CL 70:4

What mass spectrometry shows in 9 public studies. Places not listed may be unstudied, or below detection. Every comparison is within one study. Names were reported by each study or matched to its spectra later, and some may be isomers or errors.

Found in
  CHO-K1 GS cells (Cricetulus griseus)	1 study
  CHO-K1 cells (Cricetulus griseus)	1 study
  CHO-S cells (Cricetulus griseus)	1 study
  CHO DG44 cells (Cricetulus griseus)	1 study
  CHO-DXB11 cells (Cricetulus griseus)	1 study
  heart left ventricle (Homo sapiens)	1 study
  skin fibroblasts (Homo sapiens)	1 study
  esophageal squamous cell carcinoma cells (Homo sapiens)	1 study
  inguinal white adipose tissue (Mus musculus)	1 study
  C2C12 cells (Mus musculus)	1 study
  heart (Mus musculus)	1 study
  brown adipose tissue (Mus musculus)	1 study
  RAW264.7 cells (Mus musculus)	1 study
  cerebral cortex (Mus musculus)	1 study

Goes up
  Taz knockout vs wild type, both on control chow — heart of mice — 2.3× (n=6)